## PE 44:12

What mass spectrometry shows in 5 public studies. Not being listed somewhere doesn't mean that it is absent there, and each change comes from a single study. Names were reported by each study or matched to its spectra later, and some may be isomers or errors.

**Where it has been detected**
- heart (Mus musculus) [3 studies]
- copepodite (Calanus helgolandicus with Calanus finmarchicus) [1 study]
- gastrocnemius muscle (Mus musculus) [1 study]

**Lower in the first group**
- nicotinamide riboside chow (8 weeks) vs control chow, Taz knockout — heart of mice — 1.7x (n=6)